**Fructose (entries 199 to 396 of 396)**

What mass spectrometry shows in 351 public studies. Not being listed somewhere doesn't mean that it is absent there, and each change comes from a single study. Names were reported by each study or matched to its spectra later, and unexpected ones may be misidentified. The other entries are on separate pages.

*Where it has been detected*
leaf (Nicotiana tabacum with Enterobacter hormaechei): 1 study
head kidney monocytes/macrophages (Oreochromis niloticus): 1 study
blood plasma (Oryctolagus cuniculus): 1 study
developing grain (Oryza sativa): 1 study
leaf (Oryza sativa): 1 study
rumen fluid (Ovis aries): 1 study
rumen contents (Ovis aries): 1 study
fruit (Panax ginseng): 1 study
fibrous root (Panax notoginseng): 1 study
hepatopancreas (Penaeus vannamei): 1 study
cultured cells (Phaeodactylum tricornutum): 1 study
leaf (Pisum sativum): 1 study
phloem (Populus tremula): 1 study
cambium (Populus tremula): 1 study
expanding xylem (Populus tremula): 1 study
mature xylem (Populus tremula): 1 study
root (Populus tremula × Populus tremuloides): 1 study
root (Populus trichocarpa): 1 study
root (Populus x canescens): 1 study
root (Populus x canescens with Paxillus involutus): 1 study
cultured cells (Prochlorococcus marinus): 1 study
cultured cells (Prymnesium sp.): 1 study
thallus (Ramalina farinacea): 1 study
colon (Rattus norvegicus): 1 study
cecal content (Rattus norvegicus): 1 study
feces (Rattus norvegicus): 1 study
kidney (Rattus norvegicus): 1 study
urine (Rattus norvegicus): 1 study
left ventricle (Rattus norvegicus): 1 study
INS-1 cells (Rattus norvegicus): 1 study
thallus (Riccia canaliculata): 1 study
cultured cells (Saccharomyces cerevisiae): 1 study
ovary (Solanum lycopersicum): 1 study
leaf (Solanum tuberosum): 1 study
whole plant (Spirodela polyrhiza): 1 study
cultured cells (Staphylococcus aureus): 1 study
cultured cells (Streptococcus pyogenes): 1 study
embryo (Strongylocentrotus purpuratus): 1 study
jejunum (Sus scrofa): 1 study
placenta (Sus scrofa): 1 study
sausage (Sus scrofa): 1 study
heart (Sus scrofa): 1 study
cultured cells (Thalassiosira sp.): 1 study
larva (Thitarodes xiaojinensis): 1 study
larva (Thitarodes xiaojinensis with Ophiocordyceps sinensis): 1 study
spike (Triticum aestivum): 1 study
grain flour (Triticum aestivum): 1 study
cultured cells (Vibrio harveyi): 1 study
flower (Vitex negundo): 1 study
stem (Vitex negundo): 1 study
leaf (Vitex negundo): 1 study
berry (Vitis vinifera): 1 study
leaf (Withania somnifera): 1 study
cultured cells (Yarrowia lipolytica): 1 study
rhizosphere soil (microbial community with Toona sinensis): 1 study
rhizosphere soil (microbial community with Vernicia fordii): 1 study
rhizosphere soil (microbial community with Cornus wilsoniana): 1 study
agricultural soil (microbial community): 1 study
grassland soil (microbial community): 1 study
forest soil (microbial community): 1 study
hindgut (microbial community with Apis mellifera): 1 study
rhizosphere soil (microbial community with Solanum lycopersicum): 1 study
rhizosphere soil (microbial community with Solanum lycopersicum with Ralstonia solanacearum): 1 study
rhizosphere (microbial community): 1 study
rhizosphere soil (microbial community with Zea mays): 1 study
marine sediment pore water (microbial community): 1 study
hot spring microbial mat (microbial community): 1 study
supragingival dental plaque (microbial community with Homo sapiens): 1 study
periphyton (microbial community): 1 study
hindgut (microbial community with Bombus terrestris): 1 study
sediment porewater (microbial community): 1 study

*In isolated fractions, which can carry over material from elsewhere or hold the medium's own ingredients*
cultured cells, extracellular vesicles (Alicyclobacillus acidoterrestris): 1 study
seedling, exudate (Arabidopsis thaliana): 1 study
leaf surface, surface wash (Arabidopsis thaliana): 1 study
cultured cells, culture medium (Enterococcus faecium): 1 study
leaf, apoplast (Hordeum vulgare): 1 study
leaf, apoplast (Hordeum vulgare with Xanthomonas translucens): 1 study
leaf surface, surface exudates (Lactuca sativa with Escherichia coli): 1 study
cultured cells, culture medium (Limosilactobacillus fermentum): 1 study
MSIE cells, culture medium (Mus musculus): 1 study
mammary epithelial organoids, culture medium (Mus musculus): 1 study
root, root exudates (Plantago lanceolata): 1 study
cultured cells, culture medium (Rhizopus microsporus): 1 study
cultured cells, culture medium (Streptomyces sp. HU2014): 1 study

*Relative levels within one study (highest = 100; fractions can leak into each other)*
Vitex negundo: flower 100, leaf 42, stem 13
Populus tremula: expanding xylem 100, mature xylem 33, cambium 11, phloem 5

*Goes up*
brain tissue (cortex, hippocampus and thalamus) of male C57BL/6J mice | stroke ipsilateral vs sham, 1 day | 2.2-fold (n=6)
cecal contents of female C57BL/6N mice | Lactobacillus xujianguonis 06-2 vs no treatment, both with DSS colitis | 3.6-fold (n=6)
Candida glabrata cells incubated in DMEM | ASN2 deletion vs wild type, both 3 h in DMEM | 2.9-fold (n=6)
Candida glabrata cells cultured in DMEM for 3 h | 1 mM L-asparagine vs unsupplemented, both ASN2 deletion | quantified only in ΔASN2 + asparagine (n=6)
LB broth culture supernatant for Sphingomonas paucimobilis | Sphingomonas paucimobilis-conditioned vs uninoculated LB medium | 1.6-fold (n=3)
cells of the clinical Escherichia coli isolate B36 | pooled human serum vs RPMI medium (2 h) | 1.9-fold (n=6)
cells of the clinical Escherichia coli isolate MS14384 | pooled human serum vs RPMI medium (2 h) | 2.3-fold (n=6)
cell-wall deficient Chlamydomonas reinhardtii CC-400 cw15 cells grown in light in TAP medium | nitrogen deprivation 2 h vs 0 h | 9.1-fold (n=3)
cell-wall deficient Chlamydomonas reinhardtii CC-400 cw15 cells grown in light in TAP medium | nitrogen deprivation 12 h vs 0 h | 2.4-fold (n=3)
cells of Phaeodactylum tricornutum CCMP 2561 cultures | 60 PSU vs 35 PSU salinity (24 h) | 2.2-fold (n=5)
immortalized mouse embryonic fibroblasts (Pkm2 floxed, Cre-ER) | Pkm2 knockout (4-hydroxytamoxifen-induced Cre-ER) vs wild type | 1.9-fold (n=4)
human feces | inflammatory bowel disease vs healthy controls | 1.8-fold (n=43)
feces of female C57BL/6J mice | antibiotic treatment vs untreated | 20-fold (n=8)
heads of adult male Drosophila melanogaster (w1118CS) | high sugar diet (7 days) vs control diet, both refed with glucose | 2.4-fold (n=5)
hearts of 15-week-old male FVB mice | ERRα knockout vs wild type | 3.2-fold (n=8)
human HepG2 hepatocellular carcinoma cells | 24 h glucose deprivation then glucose restored vs glucose throughout | 1.6-fold (n=6)
kidney of Sprague-Dawley rats | podophyllotoxin (20 mg/kg/day) vs control | 1.9-fold (n=7)
leaves of 2-month-old greenhouse-grown Amaranthus caudatus plants | cultivar Emerald Tassels vs Coral Fountain | 5.1-fold (n=3)
leaves of field-grown Vitis vinifera 'Malvasia Fina' vines | esca scorched leaves vs healthy vines | 1.7-fold (n=6)
liver of C57BL/6 mice | postnatal day 56 vs postnatal day 21, vehicle-treated | 2.1-fold (n=6)
resected lung tissue from patients with early-stage lung adenocarcinoma | early-stage lung adenocarcinoma tumour vs paired normal adjacent tissue | 1.9-fold (n=65)
ovaries of Solanum lycopersicum cv. Micro-Tom plants | pollinated vs unpollinated, 4 days after anthesis, wild type | 3.3-fold (n=6)
ovaries of Solanum lycopersicum cv. Micro-Tom plants | procera mutant vs wild type, unpollinated, 4 days after anthesis | 3.6-fold (n=6)
human Ramos Burkitt lymphoma cells | BCR knockout vs wild type, both with oligomycin (1 µM overnight) | 1.7-fold (n=4)
polar metabolite extracts of mouse RAW 264.7 macrophage cells | LPS (100 ng/ml, 24 h) vs untreated | 3-fold (n=3)
roots of 4-week-old soil-grown Arabidopsis thaliana plants | 6 days of water withholding vs well watered, wild type | 17-fold (n=5)
roots of 4-week-old soil-grown Arabidopsis thaliana plants | 6 days of water withholding vs well watered, BRL3 overexpressor | 13-fold (n=4)
roots of 4-week-old soil-grown Arabidopsis thaliana plants | 6 days of water withholding vs well watered, bri1 bak1 brl1 brl3 quadruple mutant | 6.1-fold (n=5)
rumen fluid of lactating Holstein cows vs rumen fluid of Holstein growing heifers | lactating cows vs growing heifers, normal period | 3-fold (n=6)
preservative-free low-temperature pork sausage in natural porcine casing | storage at 20 °C for 4 days vs day 0 | 6.4-fold (n=6)
preservative-free low-temperature pork sausage in natural porcine casing | storage at 20 °C for 6 days vs day 0 | 5.2-fold (n=6)
preservative-free low-temperature pork sausage in natural porcine casing | storage at 20 °C for 8 days vs day 0 | 2.7-fold (n=6)
preservative-free low-temperature pork sausage in natural porcine casing | storage at 20 °C for 10 days vs day 0 | 2.1-fold (n=6)
preservative-free low-temperature pork sausage in natural porcine casing | storage at 20 °C for 12 days vs day 0 | 1.8-fold (n=6)
shoots of Lotus burttii B303 plants | NaCl up to 150 mM vs no added salt | 2.3-fold (n=6)
shoots of Lotus filicaulis plants | NaCl up to 150 mM vs no added salt | 2.4-fold (n=6)
shoots of Lotus japonicus MG20 plants | NaCl up to 150 mM vs no added salt | 3.7-fold (n=6)
shoots of Lotus tenuis var. La Esmeralda plants | NaCl up to 150 mM vs no added salt | 1.9-fold (n=6)
shoots of Lotus japonicus MG-20 plants | gradual NaCl stress up to 150 mM vs control | 14-fold (n=6)
shoots of Lotus burttii B303 plants | gradual NaCl up to 150 mM vs no added salt | 4.4-fold (n=6)
shoots of Lotus filicaulis plants | gradual NaCl up to 150 mM vs no added salt | 2-fold (n=6)
shoots of Lotus japonicus MG-20 plants | gradual NaCl up to 150 mM vs no added salt | 7.3-fold (n=6)
shoots of 4-week-old soil-grown Arabidopsis thaliana plants | 6 days of water withholding vs well watered, wild type | 5.6-fold (n=5)
shoots of 4-week-old soil-grown Arabidopsis thaliana plants | 6 days of water withholding vs well watered, BRL3 overexpressor | 5.6-fold (n=5)
shoots of 28-day-old soil-grown Lotus japonicus Gifu plants | 50 mM NaCl from germination vs no salt | 7.7-fold (n=7)
shoots of 28-day-old soil-grown Lotus japonicus Gifu plants | 75 mM NaCl from germination vs no salt | 8.8-fold (n=5)
shoots of soil-grown Lotus japonicus Gifu plants at 28 days | 50 mM NaCl from germination vs no salt | 2-fold (n=6)
taproots of greenhouse-grown sugarbeet (Beta vulgaris) plants | 120 d storage at 12 °C vs at harvest | 29-fold (n=6)
taproots of greenhouse-grown sugarbeet (Beta vulgaris) plants | storage at 12 °C vs 5 °C, both for 120 d | 10-fold (n=6)
tubers of greenhouse-grown diploid potato lines | CE3027 scion vs CE3130 scion, both on CE3130 rootstock | 8-fold (n=5)
bodies (thorax and abdomen) of adult male Drosophila melanogaster (w1118CS) | high sugar diet (7 days) vs control diet, both fasted | 2.4-fold (n=5)
bodies (thorax and abdomen) of adult male Drosophila melanogaster (w1118CS) | high sugar diet (7 days) vs control diet, both refed with glucose | 3.2-fold (n=5)

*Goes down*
caecal contents of juvenile BALB/c mice | LPS+OVA airway inflammation vs PBS control, females | 3.3-fold (n=5)
exosomes (extracellular vesicles) isolated from cultures of Alicyclobacillus acidoterrestris DSM 3922 | acid stress at pH 2.5 vs control at pH 4.0 | 2.6-fold (n=4)
Candida glabrata cells cultured in DMEM for 3 h | ASN2 deletion vs wild type | quantified only in wild type (n=6)
cells of Streptococcus pyogenes strain PS003 (M77) | pooled human serum vs RPMI 1640 medium | 6-fold (n=6)
biofilm culture medium of 50% fetal bovine serum | spent by C. albicans biofilm vs fresh medium | 160-fold (n=6)
biofilm culture medium of 50% fetal bovine serum | spent by S. aureus biofilm vs fresh medium | 320-fold (n=6)
biofilm culture medium of 50% fetal bovine serum | spent by co-culture biofilm vs fresh medium | 220-fold (n=6)
embryos of developing Juglans mandshurica fruit | 70 vs 30 days after pollination | 7.1-fold (n=3)
embryos of developing Juglans mandshurica fruit | 90 vs 30 days after pollination | 54-fold (n=3)
feces of mice | ketogenic diet vs control purified diet | 4.5-fold (n=5)
feces of male C57BL/6 mice | doxorubicin (5 mg/kg weekly, 5 weeks) vs saline | 2.8-fold (n=8)
feces of male BALB/c mice | paeonol 50 mg/kg vs vehicle, both with 3% DSS colitis | 2.4-fold (n=7)
feces of male BALB/c mice | paeonol 100 mg/kg vs vehicle, both with 3% DSS colitis | 2.9-fold (n=8)
feces of male BALB/c mice | sulfasalazine 500 mg/kg vs vehicle, both with 3% DSS colitis | 2.4-fold (n=8)
fruit of cultivated strawberry (Fragaria x ananassa 'Benihoppe') | white vs full red stage, FaCMT3 mutant fruit | 2.1-fold (n=6)
dehusked grain of Hassawi red rice (Oryza sativa) | hd4 mutant vs wild type | 3.5-fold (n=3)
dehusked grain of Hassawi red rice (Oryza sativa) | multiplex Hd2/Hd4/Hd5/GS3/GN1a/Sd1 mutant vs wild type | 1.7-fold (n=3)
hindguts of gnotobiotic Apis mellifera carnica worker bees | colonized with full BeeCom vs microbiota-deprived | 3.4-fold (n=10)
rosette leaves of soil-grown Arabidopsis thaliana Col-0 plants | stepwise salt acclimation to 25 mM NaCl vs no salt | 2.2-fold (n=6)
rosette leaves of soil-grown Arabidopsis thaliana Col-0 plants | stepwise salt acclimation to 75 mM NaCl vs no salt | 1.7-fold (n=6)
mature rosette leaves of 35-day-old Arabidopsis thaliana Col-0 plants grown in short days | enolase (los2) mutant vs wild type | 4.4-fold (n=6)
rosette leaves of soil-grown Arabidopsis thaliana Col-0 plants | stepwise NaCl to 25 mM vs no added salt | 2.2-fold (n=5)
rosette leaves of soil-grown Arabidopsis thaliana Col-0 plants | stepwise NaCl to 50 mM vs no added salt | 1.9-fold (n=5)
rosette leaves of soil-grown Arabidopsis thaliana Col-0 plants | 10 mM NaCl vs no added salt | 1.9-fold (n=6)
rosette leaves of soil-grown Arabidopsis thaliana Col-0 plants | stepwise acclimation to 25 mM NaCl vs no added salt | 1.5-fold (n=6)
liver tissue of mice with MAFLD-associated hepatocellular carcinoma | intermittent fasting vs control | 5.7-fold (n=5)
lyophilized dairy products made from cow's milk | yogurt (fermented) vs non-fermented milk | quantified only in milk (n=5)
human PC-3M prostate cancer cells | KMT9α siRNA knockdown vs control siRNA (72 h) | 2-fold (n=6)
dorsolateral prostate lobes of 24-week-old FVB mice | Hi-MYC vs wild type, both on control diet | 38-fold (n=6)
dorsolateral prostate lobes of 24-week-old FVB mice | Hi-MYC vs wild type, both on high-fat diet | 33-fold (n=6)
rhizomes of 4-year-old field-grown Paris polyphylla var. chinensis plants vs rhizomes of 4-year-old field-grown Paris polyphylla var. yunnanensis plants | Paris polyphylla var. chinensis vs var. yunnanensis | 4.6-fold (n=10)
roots of Populus x canescens microcuttings grown in vitro on agar | Paxillus involutus inoculation vs non-inoculated, both under 0.75 mM Pb(NO3)2 | 3-fold (n=3)
roots of potted hybrid aspen (Populus tremula × P. tremuloides) plants | prolonged 150 mM NaCl vs water, wild type | 4.7-fold (n=3)
roots of potted hybrid aspen (Populus tremula × P. tremuloides) plants | prolonged 150 mM NaCl vs water, lhy-10 RNAi line | 3.5-fold (n=4)
roots of potted hybrid aspen (Populus tremula × P. tremuloides) plants | prolonged 150 mM NaCl vs water, gi-13 RNAi line | 2.6-fold (n=4)
roots of potted hybrid aspen (Populus tremula × P. tremuloides) plants | prolonged 150 mM NaCl vs water, prr7-5 RNAi line | 4.3-fold (n=4)
developing grains of field-grown rice (Oryza sativa) | 14 vs 7 days after flowering, cultivar 9311 | 3.5-fold (n=4)
mature grains of Amaranthus caudatus | cultivar Emerald Tassels vs Coral Fountain | 1.6-fold (n=3)
mature grains of Amaranthus cruentus | cultivar Hopi Red Dye vs Golden Giant | 2.3-fold (n=3)
whole 11-day-old Arabidopsis thaliana seedlings grown on agar plates | 200 mM NaCl (24 h) vs no NaCl, wild type | 11-fold (n=3)
whole 11-day-old Arabidopsis thaliana seedlings grown on agar plates | arr1,10,12 triple mutant vs wild type, without NaCl | 2.3-fold (n=3)
whole 11-day-old Arabidopsis thaliana Col-0 seedlings grown on agar plates | water deficit (2 h air desiccation) vs unstressed control | 1.7-fold (n=3)
shoots of Lotus japonicus Gifu B129 plants | NaCl up to 150 mM vs no added salt | 2.6-fold (n=6)
shoots of Lotus uliginosus var. LE G27 plants | NaCl up to 150 mM vs no added salt | 2.6-fold (n=6)
shoots of Lotus uliginosus var. LE G27 plants | gradual NaCl stress up to 150 mM vs control | 3.3-fold (n=6)
shoots of 28-day-old soil-grown Lotus japonicus Gifu plants | stepwise NaCl to 50 mM vs no salt | 1.7-fold (n=7)
shoots of 28-day-old soil-grown Lotus japonicus Gifu plants | 25 mM NaCl from germination vs no salt | 1.5-fold (n=6)
shoots of 28-day-old soil-grown Lotus japonicus Gifu plants | 50 mM NaCl from germination vs no salt | 1.8-fold (n=7)
treated spikelets with rachis from flowering ears of Triticum aestivum | deoxynivalenol vs water mock at 24 h, cultivar Remus | 1.7-fold (n=5)
treated spikelets with rachis from flowering ears of Triticum aestivum | deoxynivalenol vs water mock at 48 h, cultivar Remus | 1.6-fold (n=5)
treated spikelets with rachis from flowering ears of Triticum aestivum | deoxynivalenol vs water mock at 24 h, near-isogenic line C1 | 1.5-fold (n=5)
treated spikelets with rachis from flowering ears of Triticum aestivum | deoxynivalenol vs water mock at 24 h, near-isogenic line C3 | 1.6-fold (n=5)
treated spikelets with rachis from flowering ears of Triticum aestivum | deoxynivalenol vs water mock at 48 h, near-isogenic line C4 | 1.5-fold (n=5)
tempe made from Glycine max soybeans fermented with a Rhizopus starter | sonication 15 min at 20 °C vs no sonication | 1.9-fold (n=3)

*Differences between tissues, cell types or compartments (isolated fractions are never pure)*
tangential cryosections of the stem wood-forming zone of mature Populus tremula trees | expanding xylem vs cambium | 9-fold higher (n=5)
Vitex negundo | flower vs stem | 6.7-fold higher (n=3)
Vitex negundo | flower vs leaf | 2.1-fold higher (n=3)
tangential cryosections of the stem wood-forming zone of mature Populus tremula trees | mature xylem vs expanding xylem | 2.2-fold lower (n=5)
Kalanchoe fedtschenkoi | root tip vs mature leaf | 40-fold higher (n=3)
Vitex negundo | stem vs leaf | 3.4-fold lower (n=3)